## Nicotinamide (entries 1 to 291 of 583)

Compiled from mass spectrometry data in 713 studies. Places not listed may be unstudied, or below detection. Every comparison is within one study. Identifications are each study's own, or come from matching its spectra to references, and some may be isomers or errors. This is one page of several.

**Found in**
blood serum (Mus musculus) [46 studies]
blood serum (Homo sapiens) [36 studies]
feces (Mus musculus) [35 studies]
blood plasma (Homo sapiens) [29 studies]
liver (Mus musculus) [29 studies]
feces (Homo sapiens) [22 studies]
blood serum (Rattus norvegicus) [17 studies]
blood plasma (Mus musculus) [12 studies]
urine (Homo sapiens) [10 studies]
cecal contents (Mus musculus) [9 studies]
blood (Homo sapiens) [8 studies]
heart (Mus musculus) [8 studies]
cecal contents (Gallus gallus) [6 studies]
brain (Mus musculus) [6 studies]
blood plasma (Bos taurus) [5 studies]
hippocampus (Mus musculus) [5 studies]
colon contents (Mus musculus) [5 studies]
blood plasma (Rattus norvegicus) [5 studies]
blood serum (Bos taurus) [4 studies]
cultured cells (Escherichia coli) [4 studies]
gastrocnemius muscle (Mus musculus) [4 studies]
liver (Rattus norvegicus) [4 studies]
cultured cells (Staphylococcus aureus) [4 studies]
blood serum (Sus scrofa) [4 studies]
rumen fluid (Bos taurus) [3 studies]
milk (Bos taurus) [3 studies]
leaf (Camellia sinensis) [3 studies]
HepG2 cells (Homo sapiens) [3 studies]
AGS cells (Homo sapiens) [3 studies]
breast milk (Homo sapiens) [3 studies]
red blood cells (Homo sapiens) [3 studies]
cerebral cortex (Mus musculus) [3 studies]
colon (Mus musculus) [3 studies]
RAW264.7 cells (Mus musculus) [3 studies]
bone marrow-derived macrophages (Mus musculus) [3 studies]
blood serum (Ovis aries) [3 studies]
cecal contents (Rattus norvegicus) [3 studies]
feces (Rattus norvegicus) [3 studies]
cultured cells (Salmonella enterica) [3 studies]
bloodstream form (Trypanosoma brucei) [3 studies]
cultured cells (Candida glabrata) [2 studies]
seed (Chenopodium quinoa) [2 studies]
intestinal contents (Cyprinus carpio) [2 studies]
larva (Danio rerio) [2 studies]
liver (Eleutheronema tetradactylum) [2 studies]
blood plasma (Gallus gallus) [2 studies]
blood serum (Gallus gallus) [2 studies]
root (Glycine max) [2 studies]
HEK293 cells (Homo sapiens) [2 studies]
liver (Homo sapiens) [2 studies]
MDA-MB-231 cells (Homo sapiens) [2 studies]
U2OS cells (Homo sapiens) [2 studies]
A549 cells (Homo sapiens) [2 studies]
saliva (Homo sapiens) [2 studies]
synovial fluid (Homo sapiens) [2 studies]
THP-1 cells (Homo sapiens) [2 studies]
intestinal contents (Larimichthys crocea) [2 studies]
bone marrow-derived dendritic cells (Mus musculus) [2 studies]
lung (Mus musculus) [2 studies]
hematopoietic stem cells (Mus musculus) [2 studies]
testis (Mus musculus) [2 studies]
tumor-associated macrophages (Mus musculus) [2 studies]
intestinal contents (Mus musculus) [2 studies]
liver tumor (Mus musculus) [2 studies]
quadriceps muscle (Mus musculus) [2 studies]
leaf (Nicotiana tabacum) [2 studies]
liver (Oncorhynchus mykiss) [2 studies]
rumen fluid (Ovis aries) [2 studies]
longissimus dorsi muscle (Ovis aries) [2 studies]
esophagus (Rattus norvegicus) [2 studies]
cultured cells (Saccharomyces cerevisiae) [2 studies]
cultured cells (Schizosaccharomyces pombe) [2 studies]
fruit (Solanum lycopersicum) [2 studies]
cultured cells (Streptococcus pneumoniae) [2 studies]
heart (Sus scrofa) [2 studies]
biceps femoris muscle (Sus scrofa) [2 studies]
feces (Sus scrofa) [2 studies]
Sertoli cells (Sus scrofa) [2 studies]
milk (Sus scrofa) [2 studies]
cultured cells (Synechococcus sp.) [2 studies]
larva (Thitarodes xiaojinensis with Ophiocordyceps sinensis) [2 studies]
cultured cells (Acidithiobacillus ferrooxidans) [1 study]
coral fragment (Acropora digitifera) [1 study]
intestinal contents (Acrossocheilus fasciatus) [1 study]
salivary gland (Aedes aegypti) [1 study]
skin (Ahaetulla prasina) [1 study]
cultured cells (Alexandrium sp.) [1 study]
leaf (Amaranthus caudatus) [1 study]
leaf (Amaranthus cruentus) [1 study]
leaf (Amaranthus hypochondriacus) [1 study]
cultured cells (Amphidinium sp.) [1 study]
jejunal contents (Anas platyrhynchos) [1 study]
feces (Andrias davidianus) [1 study]
larva (Anisakis simplex) [1 study]
embryo (Anopheles gambiae) [1 study]
abdomen (Apis mellifera) [1 study]
hemolymph (Apis mellifera) [1 study]
body wall (Apostichopus japonicus) [1 study]
liver (Aquarana catesbeiana) [1 study]
root (Arabidopsis thaliana) [1 study]
leaf (Arabidopsis thaliana) [1 study]
leaf (Arabidopsis thaliana with Botrytis cinerea) [1 study]
whole plant (Arabidopsis thaliana) [1 study]
cell suspension culture (Arabidopsis thaliana) [1 study]
leaf (Arachis hypogaea) [1 study]
mycelium (Aspergillus fumigatus) [1 study]
polyp (Aurelia coerulea) [1 study]
polyp (Aurelia coerulea with Bacillus paramycoides) [1 study]
fruiting body (Auricularia heimuer) [1 study]
leaf (Avena sativa) [1 study]
cultured cells (Bacteria) [1 study]
midgut (Bombyx mori) [1 study]
whole organism (Bombyx mori) [1 study]
Malpighian tubules (Bombyx mori) [1 study]
lung (Bos grunniens) [1 study]
blood serum (Bos grunniens) [1 study]
milk (Bos grunniens) [1 study]
jejunum (Bos grunniens) [1 study]
jejunum (Bos grunniens with Escherichia coli) [1 study]
jejunum (Bos grunniens with Escherichia coli with Pediococcus pentosaceus) [1 study]
liver (Bos taurus) [1 study]
rumen epithelium (Bos taurus) [1 study]
rectal contents (Bos taurus) [1 study]
jejunal contents (Bos taurus) [1 study]
colostrum (Bos taurus) [1 study]
mammary gland (Bos taurus) [1 study]
mesophyll cells (Brassica napus) [1 study]
guard cells (Brassica napus) [1 study]
leaf (Brassica rapa) [1 study]
milk (Bubalus bubalis) [1 study]
tea infusion (Camellia sinensis) [1 study]
milk (Camelus bactrianus) [1 study]
cultured cells (Candida albicans) [1 study]
ovary (Canis lupus familiaris) [1 study]
blood serum (Canis lupus familiaris) [1 study]
inflorescence (Cannabis sativa) [1 study]
skeletal muscle (Capra hircus) [1 study]
rumen fluid (Capra hircus) [1 study]
testis (Capra hircus) [1 study]
rectal contents (Capra hircus) [1 study]
blood serum (Capra hircus) [1 study]
milk (Capra hircus) [1 study]
ovary (Capra hircus) [1 study]
uterus (Capra hircus) [1 study]
cultured cells (Chaetoceros sp.) [1 study]
seed (Chenopodium album) [1 study]
seed (Chenopodium formosanum) [1 study]
leaf (Chimonobambusa quadrangularis) [1 study]
cultured cells (Chlamydomonas reinhardtii) [1 study]
cultured cells (Chlorella) [1 study]
cultured cells (Chlorella sp.) [1 study]
cultured cells (Chromochloris zofingiensis) [1 study]
pistil (Clematis) [1 study]
cultured cells (Coscinodiscus granii) [1 study]
cultured cells (Coscinodiscus granii with Lagenisma coscinodisci) [1 study]
sperm (Crassostrea gigas) [1 study]
oocytes (Crassostrea gigas) [1 study]
whole plant (Cremastra appendiculata) [1 study]
CHO cells (Cricetulus griseus) [1 study]
leaf (Cucumis sativus) [1 study]
root (Cucurbita pepo) [1 study]
seedling (Cunila menthoides) [1 study]
hindgut (Cyprinus carpio) [1 study]
hindgut (Cyprinus carpio with Aeromonas hydrophila) [1 study]
mycelium (Cytospora chrysosperma) [1 study]
xylem (Dalbergia odorifera) [1 study]
intestine (Danio rerio) [1 study]
tuber (Dioscorea polystachya) [1 study]
cultured cells (Ditylum sp.) [1 study]
carcass (Drosophila melanogaster) [1 study]
head (Drosophila melanogaster) [1 study]
whole body (Drosophila melanogaster) [1 study]
cultured cells (Dunaliella sp.) [1 study]
gut (Eisenia fetida) [1 study]
brain (Eleutheronema tetradactylum) [1 study]
intestine (Eleutheronema tetradactylum) [1 study]
cultured cells (Emiliania huxleyi) [1 study]
cultured cells (Enterococcus faecalis) [1 study]
epidermis (Epinephelus fuscoguttatus x Epinephelus lanceolatus) [1 study]
milk (Equus asinus) [1 study]
milk (Equus caballus) [1 study]
floral nectar (Eriobotrya japonica) [1 study]
honey (Eriobotrya japonica) [1 study]
feces (Felis catus) [1 study]
root (Fragaria x ananassa) [1 study]
fruit (Fragaria x ananassa) [1 study]
mycelium (Fusarium oxysporum) [1 study]
lung (Gallus gallus) [1 study]
lung (Gallus gallus with Avian orthoavulavirus 1) [1 study]
blood plasma (Gallus gallus with Mycoplasma synoviae) [1 study]
breast muscle (Gallus gallus) [1 study]
cecum (Gallus gallus) [1 study]
jejunal contents (Gallus gallus) [1 study]
feces (Gallus gallus) [1 study]
subcutaneous adipose tissue (Gallus gallus domesticus) [1 study]
tuber (Gastrodia elata with Heyndrickxia coagulans) [1 study]
leaf (Ginkgo biloba) [1 study]
hypocotyl (Glycine max with Rhizoctonia solani) [1 study]
leaf (Glycine max) [1 study]
seed (Glycine max) [1 study]
stem (Glycine max) [1 study]
root (Glycine soja) [1 study]
cultured cells (Helicobacter pylori) [1 study]
nasal cavity (Homo sapiens) [1 study]
HONE-1 cells (Homo sapiens) [1 study]
HL-60 cells (Homo sapiens) [1 study]
T47D cells (Homo sapiens) [1 study]
myometrium (Homo sapiens) [1 study]
colorectal tumor (Homo sapiens) [1 study]
carotid atherosclerotic plaque (Homo sapiens) [1 study]
NCI-H2452 cells (Homo sapiens) [1 study]
nasal lavage fluid (Homo sapiens) [1 study]
bronchoalveolar lavage fluid (Homo sapiens with Mycoplasma pneumoniae) [1 study]
vaginal secretion (Homo sapiens) [1 study]
aortic valve (Homo sapiens) [1 study]
vagina (Homo sapiens) [1 study]
HCT116 cells (Homo sapiens) [1 study]
Huh7 cells (Homo sapiens) [1 study]
H1792 cells (Homo sapiens) [1 study]
bronchoalveolar lavage fluid (Homo sapiens) [1 study]
colostrum (Homo sapiens) [1 study]
HK-2 cells (Homo sapiens) [1 study]
dried blood spot (Homo sapiens) [1 study]
stomach (Homo sapiens) [1 study]
diabetic foot ulcer (Homo sapiens with Staphylococcus aureus) [1 study]
colon (Homo sapiens) [1 study]
THLE-2 cells (Homo sapiens) [1 study]
left atrial appendage (Homo sapiens) [1 study]
cerebrospinal fluid (Homo sapiens) [1 study]
monocytes (Homo sapiens) [1 study]
thrombus (Homo sapiens) [1 study]
adipose tissue (Homo sapiens) [1 study]
skin fibroblasts (Homo sapiens) [1 study]
tear fluid (Homo sapiens) [1 study]
seminal plasma (Homo sapiens) [1 study]
platelets (Homo sapiens) [1 study]
A549 cells (Homo sapiens with Alphainfluenzavirus influenzae) [1 study]
glioma cells (Homo sapiens) [1 study]
pluripotent stem cells (Homo sapiens) [1 study]
definitive endoderm (Homo sapiens) [1 study]
kidney (Homo sapiens) [1 study]
vitreous humor (Homo sapiens) [1 study]
biliary organoids (Homo sapiens) [1 study]
Hep3B cells (Homo sapiens) [1 study]
podocytes (Homo sapiens) [1 study]
SH-SY5Y cells (Homo sapiens) [1 study]
gastric cancer cell lines (Homo sapiens) [1 study]
AGS cells (Homo sapiens with Helicobacter pylori) [1 study]
AGS cells (Homo sapiens with Helicobacter pylori with Latilactobacillus sakei) [1 study]
corneal epithelial cells (Homo sapiens) [1 study]
corneal epithelial cells (Homo sapiens with Panax notoginseng) [1 study]
A2780/DDP cells (Homo sapiens) [1 study]
breast (Homo sapiens) [1 study]
bronchial epithelial lining fluid (Homo sapiens) [1 study]
Ramos cells (Homo sapiens) [1 study]
B cells (Homo sapiens with Human gammaherpesvirus 4) [1 study]
PC-3M cells (Homo sapiens) [1 study]
ciPTEC cells (Homo sapiens) [1 study]
skin (Homo sapiens) [1 study]
HEK293T cells (Homo sapiens) [1 study]
patient-derived xenograft tumor (Homo sapiens with Mus musculus) [1 study]
breast tumor (Homo sapiens) [1 study]
meconium (Homo sapiens) [1 study]
sputum (Homo sapiens) [1 study]
leukocytes (Homo sapiens) [1 study]
HepaRG cells (Homo sapiens) [1 study]
hepatocytes (Homo sapiens) [1 study]
blood plasma (Homo sapiens with Trypanosoma brucei) [1 study]
oropharynx (Homo sapiens) [1 study]
uterine fluid (Homo sapiens) [1 study]
SCC13 cells (Homo sapiens) [1 study]
semen (Homo sapiens) [1 study]
MCF-7 cells (Homo sapiens) [1 study]
HSC-3 cells (Homo sapiens) [1 study]
ciPTEC-14.4 cells (Homo sapiens) [1 study]
activated T cells (Homo sapiens) [1 study]
milk (Homo sapiens) [1 study]
glioblastoma xenograft (Homo sapiens with Mus musculus) [1 study]
umbilical vein endothelial cells (Homo sapiens) [1 study]
nasal mucus (Homo sapiens) [1 study]
H9 embryonic stem cells (Homo sapiens) [1 study]
Jurkat cells (Homo sapiens) [1 study]
MOLT-16 cells (Homo sapiens) [1 study]
regulatory T cells (Homo sapiens) [1 study]
ascending aorta (Homo sapiens) [1 study]
OVCAR-8 cells (Homo sapiens) [1 study]
786-O cells (Homo sapiens) [1 study]
follicular fluid (Homo sapiens) [1 study]
corpus callosum (Homo sapiens) [1 study]
pancreas (Homo sapiens) [1 study]
Panc 10.05 cells (Homo sapiens) [1 study]